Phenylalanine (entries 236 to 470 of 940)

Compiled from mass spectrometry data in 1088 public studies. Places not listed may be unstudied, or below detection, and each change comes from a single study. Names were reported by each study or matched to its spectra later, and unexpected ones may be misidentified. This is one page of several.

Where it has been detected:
- bulbil (Dioscorea polystachya): 1 study
- cultured cells (Ditylum sp.): 1 study
- carcass (Drosophila melanogaster): 1 study
- whole body (Drosophila melanogaster): 1 study
- hemolymph (Drosophila melanogaster): 1 study
- muscle (Drosophila melanogaster): 1 study
- cultured cells (Dunaliella sp.): 1 study
- whole organism (Eisenia fetida): 1 study
- brain (Eleutheronema tetradactylum): 1 study
- intestine (Eleutheronema tetradactylum): 1 study
- cultured cells (Enterococcus faecalis): 1 study
- milk (Equus asinus): 1 study
- blood plasma (Equus caballus): 1 study
- milk (Equus caballus): 1 study
- floral nectar (Eriobotrya japonica): 1 study
- honey (Eriobotrya japonica): 1 study
- hepatopancreas (Eriocheir sinensis): 1 study
- cultured cells (Euglena gracilis): 1 study
- blood serum (Felis catus): 1 study
- feces (Felis catus): 1 study
- cultured cells (Fistulifera pelliculosa): 1 study
- root (Fragaria x ananassa): 1 study
- fruit (Fragaria x ananassa): 1 study
- fruit (Fragaria × ananassa): 1 study
- mycelium (Fusarium oxysporum): 1 study
- lung (Gallus gallus): 1 study
- lung (Gallus gallus with Avian orthoavulavirus 1): 1 study
- blood plasma (Gallus gallus): 1 study
- blood plasma (Gallus gallus with Mycoplasma synoviae): 1 study
- intestinal contents (Gallus gallus): 1 study
- breast muscle (Gallus gallus): 1 study
- cecum (Gallus gallus): 1 study
- jejunal contents (Gallus gallus): 1 study
- feces (Gallus gallus): 1 study
- liver (Gallus gallus): 1 study
- subcutaneous adipose tissue (Gallus gallus domesticus): 1 study
- fruit flesh (Garcinia mangostana): 1 study
- tuber (Gastrodia elata with Heyndrickxia coagulans): 1 study
- leaf (Ginkgo biloba): 1 study
- mycelium (Glomerella cingulata): 1 study
- hemolymph (Glossina morsitans morsitans): 1 study
- hypocotyl (Glycine max with Rhizoctonia solani): 1 study
- root (Glycine max): 1 study
- tempeh (Glycine max with Rhizopus sp.): 1 study
- leaf (Glycine max): 1 study
- leaf (Glycine soja): 1 study
- cultured cells (Hannaella zeae): 1 study
- peripheral blood mononuclear cells (Homo sapiens): 1 study
- nasal cavity (Homo sapiens): 1 study
- iPSC-derived cardiomyocytes (Homo sapiens): 1 study
- HONE-1 cells (Homo sapiens): 1 study
- HL-60 cells (Homo sapiens): 1 study
- T47D cells (Homo sapiens): 1 study
- MT-4 cells (Homo sapiens): 1 study
- myometrium (Homo sapiens): 1 study
- HAP1 cells (Homo sapiens): 1 study
- colorectal tumor (Homo sapiens): 1 study
- carotid atherosclerotic plaque (Homo sapiens): 1 study
- granulosa cells (Homo sapiens): 1 study
- KGN cells (Homo sapiens): 1 study
- NCI-H2452 cells (Homo sapiens): 1 study
- vaginal secretion (Homo sapiens): 1 study
- iPSC-derived neural cells (Homo sapiens): 1 study
- vagina (Homo sapiens): 1 study
- brain organoids (Homo sapiens): 1 study
- HCT116 cells (Homo sapiens): 1 study
- Huh7 cells (Homo sapiens): 1 study
- H1792 cells (Homo sapiens): 1 study
- bronchoalveolar lavage fluid (Homo sapiens): 1 study
- colostrum (Homo sapiens): 1 study
- HK-2 cells (Homo sapiens): 1 study
- stomach (Homo sapiens): 1 study
- diabetic foot ulcer (Homo sapiens with Staphylococcus aureus): 1 study
- colon (Homo sapiens): 1 study
- THLE-2 cells (Homo sapiens): 1 study
- left atrial appendage (Homo sapiens): 1 study
- SK-OV-3 cells (Homo sapiens): 1 study
- monocytes (Homo sapiens): 1 study
- CD14+ monocytes (Homo sapiens): 1 study
- thrombus (Homo sapiens): 1 study
- nasal mucosa (Homo sapiens): 1 study
- skin fibroblasts (Homo sapiens): 1 study
- tear fluid (Homo sapiens): 1 study
- platelets (Homo sapiens): 1 study
- A549 cells (Homo sapiens with Alphainfluenzavirus influenzae): 1 study
- glioma cells (Homo sapiens): 1 study
- pluripotent stem cells (Homo sapiens): 1 study
- definitive endoderm (Homo sapiens): 1 study
- kidney (Homo sapiens): 1 study
- vitreous humor (Homo sapiens): 1 study
- biliary organoids (Homo sapiens): 1 study
- Hep3B cells (Homo sapiens): 1 study
- podocytes (Homo sapiens): 1 study
- SH-SY5Y cells (Homo sapiens): 1 study
- gastric cancer cell lines (Homo sapiens): 1 study
- AGS cells (Homo sapiens with Helicobacter pylori): 1 study
- AGS cells (Homo sapiens with Helicobacter pylori with Latilactobacillus sakei): 1 study
- corneal epithelial cells (Homo sapiens): 1 study
- corneal epithelial cells (Homo sapiens with Panax notoginseng): 1 study
- A2780/DDP cells (Homo sapiens): 1 study
- breast (Homo sapiens): 1 study
- bronchial epithelial lining fluid (Homo sapiens): 1 study
- Ramos cells (Homo sapiens): 1 study
- B cells (Homo sapiens): 1 study
- B cells (Homo sapiens with Human gammaherpesvirus 4): 1 study
- PC-3M cells (Homo sapiens): 1 study
- ciPTEC cells (Homo sapiens): 1 study
- sweat (Homo sapiens): 1 study
- Calu-3 cells (Homo sapiens): 1 study
- blood plasma (Homo sapiens with Plasmodium falciparum): 1 study
- skin (Homo sapiens): 1 study
- HEK293T cells (Homo sapiens): 1 study
- patient-derived xenograft tumor (Homo sapiens with Mus musculus): 1 study
- breast tumor (Homo sapiens): 1 study
- meconium (Homo sapiens): 1 study
- leukocytes (Homo sapiens): 1 study
- HepaRG cells (Homo sapiens): 1 study
- cerebrospinal fluid (Homo sapiens with Trypanosoma brucei): 1 study
- blood plasma (Homo sapiens with Trypanosoma brucei): 1 study
- U-87 MG cells (Homo sapiens): 1 study
- U-373MG cells (Homo sapiens): 1 study
- MIA PaCa-2 cells (Homo sapiens): 1 study
- uterine fluid (Homo sapiens): 1 study
- SCC13 cells (Homo sapiens): 1 study
- semen (Homo sapiens): 1 study
- MCF-7 cells (Homo sapiens): 1 study
- HSC-3 cells (Homo sapiens): 1 study
- ciPTEC-14.4 cells (Homo sapiens): 1 study
- NCI-H295R cells (Homo sapiens): 1 study
- activated T cells (Homo sapiens): 1 study
- milk (Homo sapiens): 1 study
- cervicovaginal fluid (Homo sapiens): 1 study
- glioblastoma xenograft (Homo sapiens with Mus musculus): 1 study
- umbilical vein endothelial cells (Homo sapiens): 1 study
- nasal mucus (Homo sapiens): 1 study
- neuroepithelial stem cells (Homo sapiens): 1 study
- H9 embryonic stem cells (Homo sapiens): 1 study
- Jurkat cells (Homo sapiens): 1 study
- MOLT-16 cells (Homo sapiens): 1 study
- regulatory T cells (Homo sapiens): 1 study
- ascending aorta (Homo sapiens): 1 study
- colorectum (Homo sapiens): 1 study
- OVCAR-8 cells (Homo sapiens): 1 study
- 786-O cells (Homo sapiens): 1 study
- pancreas (Homo sapiens): 1 study
- Panc 10.05 cells (Homo sapiens): 1 study
- leaf (Hordeum vulgare): 1 study
- grain (Hordeum vulgare): 1 study
- ISE6 cells (Ixodes scapularis): 1 study
- ISE6 cells (Ixodes scapularis with Anaplasma phagocytophilum): 1 study
- ISE6 cells (Ixodes scapularis with Borrelia burgdorferi): 1 study
- ISE6 cells (Ixodes scapularis with Rickettsia buchneri): 1 study
- leaf (Kandelia obovata): 1 study
- mycelium (Kitasatospora aureofaciens): 1 study
- cultured cells (Lactiplantibacillus plantarum): 1 study
- fermented milk (Lactococcus lactis with Bos taurus): 1 study
- whey (Lactococcus lactis with Bos taurus): 1 study
- shoot (Lavandula angustifolia): 1 study
- promastigotes (Leishmania lainsoni): 1 study
- axenic amastigotes (Leishmania lainsoni): 1 study
- whole plant (Lemna aequinoctialis): 1 study
- shoot (Lotus japonicus): 1 study
- bud (Lycium barbarum): 1 study
- forewing (Lycorma delicatula): 1 study
- anterior insular cortex (Macaca fascicularis): 1 study
- parietal cortex (Macaca fascicularis): 1 study
- primary visual cortex (Macaca fascicularis): 1 study
- colon (Macaca fascicularis): 1 study
- blood plasma (Macaca fascicularis with Plasmodium knowlesi): 1 study
- bone marrow plasma (Macaca fascicularis with Plasmodium knowlesi): 1 study
- blood plasma (Macaca mulatta with Plasmodium coatneyi): 1 study
- bone marrow plasma (Macaca mulatta with Plasmodium knowlesi): 1 study
- cerebrospinal fluid (Macaca mulatta with Plasmodium knowlesi): 1 study
- hemolymph (Macrobrachium rosenbergii): 1 study
- fruit and vegetable juice (Malus domestica with Brassica oleracea with Rubus fruticosus with Citrus aurantiifolia with Zingiber officinale): 1 study
- flower bud (Malus domestica): 1 study
- leaf (Medicago sativa): 1 study
- leaf (Medicago truncatula): 1 study
- seed (Medicago truncatula): 1 study
- cultured cells (Mesotaenium endlicherianum): 1 study
- cultured cells (Micromonas pusilla): 1 study
- bone marrow mesenchymal stromal cells (Mus musculus): 1 study
- glioblastoma (Mus musculus): 1 study
- chondrocytes (Mus musculus): 1 study
- duodenal contents (Mus musculus): 1 study
- jejunal contents (Mus musculus): 1 study
- ileal contents (Mus musculus): 1 study
- lung (Mus musculus with Aspergillus fumigatus): 1 study
- brown adipocytes (Mus musculus): 1 study
- sperm (Mus musculus): 1 study
- skin (Mus musculus): 1 study
- blood (Mus musculus): 1 study
- dorsal skin (Mus musculus): 1 study
- B16 cells (Mus musculus): 1 study
- C2C12 cells (Mus musculus): 1 study
- femur (Mus musculus): 1 study
- MPC-5 cells (Mus musculus): 1 study
- heart left ventricle (Mus musculus): 1 study
- group 2 innate lymphoid cells (Mus musculus): 1 study
- eosinophils (Mus musculus): 1 study
- feces (Mus musculus with Rhizopus microsporus): 1 study
- Kupffer cells (Mus musculus): 1 study
- jejunum (Mus musculus): 1 study
- medial prefrontal cortex (Mus musculus): 1 study
- BV-2 cells (Mus musculus): 1 study
- frontal lobe (Mus musculus): 1 study
- 4T1 tumor (Mus musculus): 1 study
- KPC cells (Mus musculus): 1 study
- MSIE cells (Mus musculus): 1 study
- feces (Mus musculus with Saccharomyces boulardii): 1 study
- intestine (Mus musculus): 1 study
- mammary epithelial organoids (Mus musculus): 1 study
- colorectal tumor (Mus musculus): 1 study
- subcutaneous adipose tissue (Mus musculus): 1 study
- lung (Mus musculus): 1 study
- colonic contents (Mus musculus): 1 study
- J2 macrophages (Mus musculus): 1 study
- J2 macrophages (Mus musculus with Cowpox virus): 1 study
- gut contents (Mus musculus): 1 study
- intestinal contents (Mus musculus with Escherichia coli): 1 study
- NIH-3T3 cells (Mus musculus): 1 study
- small intestinal content (Mus musculus): 1 study
- lens (Mus musculus): 1 study
- lens fiber cells (Mus musculus): 1 study
- epididymal white adipose tissue (Mus musculus): 1 study
- visceral white adipose tissue (Mus musculus): 1 study
- embryonic stem cells (Mus musculus): 1 study
- prostate (Mus musculus): 1 study
- fetal serum (Mus musculus): 1 study
- Th1 cells (Mus musculus): 1 study
- urine (Mus musculus): 1 study
- B cells (Mus musculus): 1 study
- entorhinal cortex (Mus musculus): 1 study
- primary visual cortex (Mus musculus): 1 study
- inguinal white adipose tissue (Mus musculus): 1 study